# Polar metabolites of chicken subcutaneous adipose tissue, negative ion mode

Subcutaneous fat was collected from young chickens given a Newcastle disease virus (NDV) vaccine or vaccine diluent at 7 or 28 days of age, as part of a study of adipose tissue in different immune states. The tissue was freeze-dried and extracted with a methanol, acetonitrile and water mix, so the extract favours polar and moderately lipophilic small molecules over storage triglycerides. This profile pools all groups to describe what the tissue contains in general.

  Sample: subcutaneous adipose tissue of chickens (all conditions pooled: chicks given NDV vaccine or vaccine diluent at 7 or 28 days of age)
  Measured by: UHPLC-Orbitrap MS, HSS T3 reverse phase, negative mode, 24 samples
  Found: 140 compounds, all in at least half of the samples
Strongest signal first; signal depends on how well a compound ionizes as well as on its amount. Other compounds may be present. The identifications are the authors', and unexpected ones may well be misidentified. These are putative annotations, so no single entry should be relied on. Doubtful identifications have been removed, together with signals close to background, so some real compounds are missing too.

1. LPC 18:2
2. Lactic acid
3. Uric acid
4. Taurocholic acid
5. Glutathione
6. Linoleic acid
7. IMP
8. LPE 20:4
9. Phenylalanine
10. Palmitic acid
11. ADP
12. LPC 18:1
13. LPC 16:0
14. Inosine
15. Arachidonic acid
16. LPE 18:2
17. Tryptophan
18. Hypoxanthine
19. alpha-Linolenic acid
20. Citric acid
21. Pantothenic acid
22. 3'-AMP
23. Taurine
24. Docosahexaenoic acid
25. Leucine
26. 5-Hydroxyindoleacetic acid
27. Tyrosine
28. UDP-N-acetylglucosamine
29. Glutamic acid
30. 12,13-DiHOME
31. 4-Hydroxyphenylacetic acid
32. Glutathione disulfide
33. Uridine
34. LPE 18:1
35. Hydroxyphenyllactic acid
36. GMP
37. Chenodeoxycholic acid
38. LPI 20:4
39. LPS 18:1
40. FA 16:1
41. NAD+
42. Glutamine
43. FAD
44. Succinic acid
45. N-Acetylaspartic acid
46. Malic acid
47. Docosapentaenoic acid
48. 4'-Phosphopantothenic acid
49. LPE 16:0
50. Aspartic acid
51. Pantetheine 4'-phosphate
52. Myristic acid
53. Carnosine
54. UDP-galactose
55. N-Acetylphenylalanine
56. Cholesterol sulfate
57. Glutaric acid
58. Indoxyl sulfate
59. ADP-ribose
60. 3-Hydroxybutyric acid
61. Indole-3-acetic acid
62. Cholic acid
63. Anserine
64. gamma-Glu-Leu
65. PI 18:0_20:4
66. ATP
67. Glycerol 3-phosphate
68. Guanosine
69. LPI 18:2
70. gamma-Glu-Phe
71. PG 16:0_18:1
72. Indolelactic acid
73. Gluconic acid
74. Xanthine
75. 4-Pyridoxic acid
76. Pyroglutamic acid
77. Ribose 5-phosphate
78. Creatine
79. PI 18:0_20:3
80. Xanthosine
81. UMP
82. S-Adenosylhomocysteine
83. UDP-glucuronic acid
84. Histidine
85. NADH
86. Glycerophosphoethanolamine
87. FA 20:2
88. N-Acetylmethionine
89. N-Acetylleucine
90. 9-HODE
91. LPI 16:0
92. 2-Phosphoglyceric acid
93. Uracil
94. Threonine
95. Myristoleic acid
96. N-Acetylvaline
97. PI 18:0_18:2
98. Pro-Leu
99. Glucose 6-phosphate
100. S1P d18:1
101. Gly-Leu
102. Thymidine
103. Phe-Gly
104. Pseudouridine
105. Phe-Gln
106. Gondoic acid
107. N-Acetyltyrosine
108. Heptadecanoic acid
109. gamma-Glu-Cys
110. Ser-Phe
111. CAR 6:0
112. Homovanillic acid
113. Ketoleucine
114. Gly-Tyr
115. CMP
116. NADP+
117. PE 18:0_18:1
118. Phe-Asn
119. Ophthalmic acid
120. Deoxyguanosine
121. CAR 5:0
122. LPI 18:1
123. Riboflavin
124. GDP
125. CAR 3:0
126. Cytidine
127. N-Acetylglutamic acid
128. Phenylpyruvic acid
129. Biliverdin
130. Allantoin
131. PA 36:2
132. Ala-Leu
133. CAR 4:0
134. CAR 12:0
135. Ala-Ile
136. Thr-Leu
137. Val-Ile
138. PA 16:0_18:1
139. PE 16:0_18:1
140. Ile-Leu

Lysophospholipids, especially LPC 18:2, and free fatty acids such as linoleic, palmitic and arachidonic acid rank high alongside lactate and purine breakdown products. Uric acid is prominent, as expected in birds, which use it as their main nitrogen waste; like the bile acid taurocholic acid, it may partly come from blood held in the tissue. Storage triglycerides, the bulk of fat cell contents, are poorly captured by this method.